Atovaquone versus DMSO in Plasmodium falciparum trophozoites: positive-mode HILIC metabolomics

Enriched trophozoite-stage P. falciparum 3D7 in human red blood cells were treated with atovaquone at ten times its IC50 or with DMSO for 2.5 hours. By inhibiting the mitochondrial cytochrome bc1 complex, atovaquone starves dihydroorotate dehydrogenase of the ubiquinone it needs. This blocks the parasite's de novo pyrimidine synthesis, on which it depends entirely.

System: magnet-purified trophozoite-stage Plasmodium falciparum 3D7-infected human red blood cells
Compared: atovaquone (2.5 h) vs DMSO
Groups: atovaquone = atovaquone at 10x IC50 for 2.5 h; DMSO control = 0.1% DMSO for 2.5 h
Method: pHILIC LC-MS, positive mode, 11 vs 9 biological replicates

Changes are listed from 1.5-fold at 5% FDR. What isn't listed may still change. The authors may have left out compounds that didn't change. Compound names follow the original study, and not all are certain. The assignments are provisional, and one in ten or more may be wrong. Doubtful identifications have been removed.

Of 7 compounds tested, 1 was higher and none lower in “atovaquone” than in “DMSO control”.

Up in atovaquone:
Carbamoylaspartic acid [12-fold, 11/11 agree]

Carbamoyl-aspartate sits one step upstream of the DHODH reaction in pyrimidine synthesis. It accumulates strongly, in line with a block at that step. The replicates are repeated incubations from a small number of independent experiments, not independent biological samples.